## Proximal colon mucus metabolites in mice after 4 days of antibiotics versus untreated mice

Mice were given antibiotics for four days to deplete the gut microbiota, and the mucus layer of the first centimetre of the colon was compared with that of untreated mice with a normal microbiota. Metabolites were profiled by untargeted negative-ion LC-MS. Because many gut metabolites are made or transformed by bacteria, depleting the microbiota reveals which compounds in the mucus depend on microbes; the study focuses on microbially produced nicotinic acid and proximal colon identity.

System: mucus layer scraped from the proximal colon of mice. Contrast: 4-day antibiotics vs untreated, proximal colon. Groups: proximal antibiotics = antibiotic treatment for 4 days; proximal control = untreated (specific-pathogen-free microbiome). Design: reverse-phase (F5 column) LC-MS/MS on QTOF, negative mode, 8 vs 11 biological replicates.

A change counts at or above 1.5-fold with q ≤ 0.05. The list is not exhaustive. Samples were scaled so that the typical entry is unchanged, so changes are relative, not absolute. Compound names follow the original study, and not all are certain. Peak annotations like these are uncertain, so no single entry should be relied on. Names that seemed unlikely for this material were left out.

Of 106 compounds tested, 13 were higher and 15 lower in “proximal antibiotics” than in “proximal control”.

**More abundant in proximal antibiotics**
- Sorbitol | 28-fold, 8/8 agree
- Soyasaponin Ba | 16-fold, 8/8 agree
- Gluconic acid | 9.7-fold, 8/8 agree
- Taurocholic acid | 5.3-fold, 8/8 agree
- Arginine | 3.8-fold, 8/8 agree
- Sucrose | 3.6-fold, 8/8 agree
- Glutathione | 2.8-fold, 8/8 agree
- Ile-Ile | 2.4-fold, 8/8 agree
- Isoleucine | 1.9-fold, 8/8 agree
- Glucuronic acid | 1.8-fold, 8/8 agree
- Galactose | 1.7-fold, 7/8 agree
- Histidine | 1.7-fold, 8/8 agree
- Methionine | 1.7-fold, 8/8 agree

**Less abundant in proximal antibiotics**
- Nicotinic acid | 91-fold, 8/8 agree
- 3-(3-Hydroxyphenyl)propanoic acid | 45-fold, 8/8 agree
- Deoxycholic acid | 31-fold, 8/8 agree
- Lithocholic acid | 17-fold, 8/8 agree
- 3-Hydroxyphenylacetic acid | 11-fold, 8/8 agree
- Sedoheptulose 7-phosphate | 5.9-fold, 8/8 agree
- Kynurenic acid | 4-fold, 8/8 agree
- Carbamoylaspartic acid | 3.8-fold, 8/8 agree
- Indole-3-carboxylic acid | 3.8-fold, 8/8 agree
- Glycerophosphoric acid | 3.5-fold, 7/8 agree
- Pseudouridine | 3.4-fold, 8/8 agree
- 2-Hydroxyisocaproic acid | 3.3-fold, 7/8 agree
- Orotic acid | 3.1-fold, 7/8 agree
- Glucose 6-phosphate | 2.8-fold, 8/8 agree
- Pentadecanoic acid | 2.5-fold, 7/8 agree

Compounds that bacteria produce fall sharply, including nicotinic acid, the secondary bile acids deoxycholic and lithocholic acid, and the polyphenol breakdown products 3-(3-hydroxyphenyl)propanoic and 3-hydroxyphenylacetic acid. Conversely, conjugated taurocholic acid, dietary sugars and sugar alcohols (sucrose, sorbitol, galactose) and the plant saponin soyasaponin Ba accumulate, consistent with lost bacterial deconjugation and consumption.